Retinol

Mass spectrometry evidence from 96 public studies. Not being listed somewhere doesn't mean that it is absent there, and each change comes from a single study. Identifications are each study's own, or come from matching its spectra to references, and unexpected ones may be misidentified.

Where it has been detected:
* blood plasma (Homo sapiens)  18 studies
* blood serum (Homo sapiens)  17 studies
* blood serum (Mus musculus)  10 studies
* liver (Mus musculus)  5 studies
* blood serum (Rattus norvegicus)  5 studies
* blood plasma (Mus musculus)  4 studies
* feces (Homo sapiens)  3 studies
* breast milk (Homo sapiens)  2 studies
* lung (Mus musculus)  2 studies
* colon (Mus musculus)  2 studies
* gastrocnemius muscle (Mus musculus)  2 studies
* brain (Mus musculus)  2 studies
* liver (Aquarana catesbeiana)  1 study
* blood plasma (Bos taurus)  1 study
* blood serum (Bos taurus)  1 study
* colostrum (Bos taurus)  1 study
* antler tip mesenchyme (Cervus nippon)  1 study
* feces (Felis catus)  1 study
* blood plasma (Gallus gallus)  1 study
* blood plasma (Gallus gallus with Mycoplasma synoviae)  1 study
* HEK293 cells (Homo sapiens)  1 study
* liver (Homo sapiens)  1 study
* colostrum (Homo sapiens)  1 study
* dried blood spot (Homo sapiens)  1 study
* platelets (Homo sapiens)  1 study
* Ramos cells (Homo sapiens)  1 study
* PC-3M cells (Homo sapiens)  1 study
* skin (Homo sapiens)  1 study
* patient-derived xenograft tumor (Homo sapiens with Mus musculus)  1 study
* breast tumor (Homo sapiens)  1 study
* MCF-7 cells (Homo sapiens)  1 study
* MDA-MB-231 cells (Homo sapiens)  1 study
* glioblastoma xenograft (Homo sapiens with Mus musculus)  1 study
* pancreas (Homo sapiens)  1 study
* Panc 10.05 cells (Homo sapiens)  1 study
* ISE6 cells (Ixodes scapularis)  1 study
* ISE6 cells (Ixodes scapularis with Anaplasma phagocytophilum)  1 study
* ISE6 cells (Ixodes scapularis with Borrelia burgdorferi)  1 study
* ISE6 cells (Ixodes scapularis with Rickettsia buchneri)  1 study
* duodenal contents (Mus musculus)  1 study
* jejunal contents (Mus musculus)  1 study
* ileal contents (Mus musculus)  1 study
* colon contents (Mus musculus)  1 study
* epididymal white adipose tissue (Mus musculus)  1 study
* skeletal muscle (Mus musculus)  1 study
* visceral white adipose tissue (Mus musculus)  1 study
* prostate (Mus musculus)  1 study
* placenta (Mus musculus)  1 study
* fetal serum (Mus musculus)  1 study
* cecal contents (Mus musculus)  1 study
* embryonic fibroblasts (Mus musculus)  1 study
* striatum (Mus musculus)  1 study
* feces (Mus musculus)  1 study
* kidney (Mus musculus)  1 study
* liver (Oncorhynchus mykiss)  1 study
* blood serum (Ovis aries)  1 study
* blood plasma (Rattus norvegicus)  1 study
* liver (Rattus norvegicus)  1 study
* blood serum (Sus scrofa)  1 study
* blood plasma (Sus scrofa)  1 study
* milk (Sus scrofa)  1 study

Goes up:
* day 14 vs day 10 of experimental autoimmune myocarditis, vehicle-treated — blood plasma of male BALB/c mice with experimental autoimmune myocarditis — 2.3-fold (n=6)
* day 21 vs day 10 of experimental autoimmune myocarditis, vehicle-treated — blood plasma of male BALB/c mice with experimental autoimmune myocarditis — 2.8-fold (n=6)
* postnatal day 56 vs postnatal day 21, vehicle-treated — mid-brain segment including basal ganglia of C57BL/6 mice — 1.7-fold (n=6)
* postnatal day 56 vs postnatal day 21, vehicle-treated — liver of C57BL/6 mice — 5.8-fold (n=6)
* Hi-MYC vs wild type, both on control diet — dorsolateral prostate lobes of 24-week-old FVB mice — 3.6-fold (n=6)
* Hi-MYC vs wild type, both on high-fat diet — dorsolateral prostate lobes of 24-week-old FVB mice — 4.9-fold (n=6)

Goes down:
* forced-swimming fatigue vs normal control — serum of Sprague-Dawley rats — 2.7-fold (n=3)
* antibiotic treatment vs untreated — feces of female C57BL/6J mice — 2-fold (n=8)
* high-fat diet vs standard diet, wild type — liver of adult male C57BL/6J mice — 3.1-fold (n=5)
* high-fat high-sucrose diet vs low-fat low-sucrose diet — liver of C57BL/6 mice — 1.5-fold (n=8)
* acute wound edge day 1 vs unwounded skin — skin biopsies from the lower leg of older human adults — 3.3-fold (n=13)
* acute wound edge day 7 vs unwounded skin — skin biopsies from the lower leg of older human adults — 3.5-fold (n=13)
* chronic venous ulcer edge vs unwounded skin — skin biopsies from the lower leg of older human adults — 1.9-fold (n=9)

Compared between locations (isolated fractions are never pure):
* colonic vs duodenal contents, control mice — Mus musculus — 2.7-fold lower (n=6)